Serum metabolites of germ-free mice with subcutaneous H22 hepatoma after Streptococcus anginosus gavage or PBS (HILIC LC-MS)

Germ-free mice carrying subcutaneous tumours of H22, a mouse hepatoma cell line, were given either the oral bacterium Streptococcus anginosus or PBS by gavage, so the treated animals were monocolonized by this single species. Serum was collected at the endpoint and profiled by untargeted hydrophilic-interaction LC-MS. S. anginosus produces lactate and has been linked to liver cancer progression through the gut-liver axis.

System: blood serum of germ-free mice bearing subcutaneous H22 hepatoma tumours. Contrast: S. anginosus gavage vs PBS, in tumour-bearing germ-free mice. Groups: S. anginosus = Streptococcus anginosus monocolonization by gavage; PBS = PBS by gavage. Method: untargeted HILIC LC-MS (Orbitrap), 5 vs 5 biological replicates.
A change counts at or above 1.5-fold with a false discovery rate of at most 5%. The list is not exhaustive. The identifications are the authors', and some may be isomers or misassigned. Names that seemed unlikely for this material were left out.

Of 90 compounds compared, none was higher and 1 lower in “S. anginosus” than in “PBS”.

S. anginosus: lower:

| Metabolite | Factor |
| --- | --- |
| CAR 10:1 | 2.4x |

Decenoylcarnitine (CAR 10:1), a medium-chain acylcarnitine formed during fatty acid oxidation, was about 2.4-fold lower in colonized mice. It is a single observation from an untargeted survey and should not be over-interpreted.